# Lipid changes in a clsA clsB double deletion mutant of Bacteroides fragilis P207 compared with wild type

Bacteroides fragilis has two cardiolipin synthase family proteins, ClsA and ClsB, both phospholipase D-type enzymes that can build cardiolipin or related phosphatidyl-transfer products. A strain lacking both genes was compared with its wild-type parent after growth to late-log phase in supplemented brain heart infusion medium. Whole-cell lipids were profiled by reversed-phase LC-MS in negative mode, with peak areas normalized to optical density.

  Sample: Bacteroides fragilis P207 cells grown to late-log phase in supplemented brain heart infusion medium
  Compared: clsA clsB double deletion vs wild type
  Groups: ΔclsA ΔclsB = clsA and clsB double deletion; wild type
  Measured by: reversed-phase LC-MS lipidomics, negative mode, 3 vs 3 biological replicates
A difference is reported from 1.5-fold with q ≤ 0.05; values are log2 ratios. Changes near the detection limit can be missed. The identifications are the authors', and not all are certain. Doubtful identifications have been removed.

Of 35 compounds tested, 5 were higher and 6 lower in “ΔclsA ΔclsB” than in “wild type”.

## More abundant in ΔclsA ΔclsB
name,log2 ratio,same direction in
PE 25:0,+1.6,3/3
PS 25:0,+1.5,3/3
PE 26:0,+1.1,3/3
PE 27:0,+1.1,3/3
LPE 13:0,+0.7,3/3

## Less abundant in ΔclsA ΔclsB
compound,log2 ratio,same direction in
PS-Cer 34:0,-5.0,3/3
LPE 17:0,-1.4,3/3
PE 15:0_17:0,-1.2,3/3
PS 15:0_17:0,-1.1,3/3
PA 31:0,-1.0,3/3
PA 30:0,-0.8,3/3

PS-Cer 34:0 drops about 32-fold, matching its loss when clsB alone is deleted. Short saturated PE and PS species of 25 to 27 carbons rise two- to threefold, more than in either single mutant. Longer species, including PE and PS 15:0_17:0 and phosphatidic acids PA 30:0 and PA 31:0, decrease.